## Metabolites in whole semen of common bottlenose dolphins (Tursiops truncatus), negative ion mode

Semen was collected from sexually mature male bottlenose dolphins in managed care, trained for voluntary collection, and stored frozen before analysis. Whole semen, with sperm and seminal fluid together, was extracted in acetonitrile–water with bead disruption and profiled by reversed-phase liquid chromatography–mass spectrometry with negative ionization. Because the penis tip was rinsed with a buffered solution before collection, ejaculates may be diluted to different degrees.

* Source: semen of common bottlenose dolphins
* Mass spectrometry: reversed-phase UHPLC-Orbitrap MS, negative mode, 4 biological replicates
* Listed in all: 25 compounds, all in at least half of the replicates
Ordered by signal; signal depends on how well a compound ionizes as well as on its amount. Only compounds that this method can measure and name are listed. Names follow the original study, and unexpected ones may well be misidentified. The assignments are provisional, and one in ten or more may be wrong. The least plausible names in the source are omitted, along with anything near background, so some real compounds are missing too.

Pantothenic acid; Alanine; Taurine; Glycerophosphoethanolamine; Uric acid; Malic acid; Creatine; Pseudouridine; Xanthine.
2-Aminoadipic acid; Erythronic acid; Phenyllactic acid; Glutamine; Thymidine; Glycerophosphoglycerol; Hippuric acid; Histidine; Allantoin.
Indoxyl sulfate; 1-Methylhistidine; Ureidopropionic acid; Arginine; Indolelactic acid; N-Acetylgalactosamine; Linoleic acid.

Pantothenic acid, alanine and taurine lead the list, followed by glycerophosphoethanolamine and uric acid. Purine breakdown products such as uric acid, xanthine and allantoin are all detected.